# HexCer 18:1;O3/24:1;O

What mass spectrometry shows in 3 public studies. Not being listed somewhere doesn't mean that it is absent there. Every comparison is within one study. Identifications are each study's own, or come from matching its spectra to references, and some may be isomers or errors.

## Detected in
seed (Arabidopsis thaliana): 1 study
seedling (Arabidopsis thaliana): 1 study
seed (Chenopodium album): 1 study
seed (Chenopodium formosanum): 1 study
seed (Chenopodium quinoa): 1 study